**scyllo-Inositol**

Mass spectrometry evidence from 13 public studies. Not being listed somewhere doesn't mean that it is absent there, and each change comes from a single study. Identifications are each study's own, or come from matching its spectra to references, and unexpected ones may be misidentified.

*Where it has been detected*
  urine (Homo sapiens)	4 studies
  blood serum (Homo sapiens)	2 studies
  blood plasma (Homo sapiens)	1 study
  saliva (Homo sapiens)	1 study
  feces (Homo sapiens)	1 study
  Jurkat cells (Homo sapiens)	1 study
  MOLT-16 cells (Homo sapiens)	1 study
  grain (Hordeum vulgare)	1 study
  heart (Mus musculus)	1 study
  liver (Mus musculus)	1 study
  kidney (Rattus norvegicus)	1 study

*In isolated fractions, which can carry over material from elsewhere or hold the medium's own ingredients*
  root exudate, root exudates (Achillea millefolium)	1 study
  root exudate, root exudates (Alopecurus pratensis)	1 study
  root exudate, root exudates (Arrhenatherum elatius)	1 study
  root exudate, root exudates (Dactylis glomerata)	1 study
  root exudate, root exudates (Galium mollugo)	1 study
  root exudate, root exudates (Galium verum)	1 study
  root exudate, root exudates (Lolium perenne)	1 study
  root exudate, root exudates (Plantago lanceolata)	1 study
  root exudate, root exudates (Poa pratensis)	1 study
  root exudate, root exudates (Ranunculus acris)	1 study

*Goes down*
  ultra-processed diet vs unprocessed diet (2 weeks each, crossover) — urine (spot and 24-h) of adults in an inpatient feeding trial — 2x (n=20)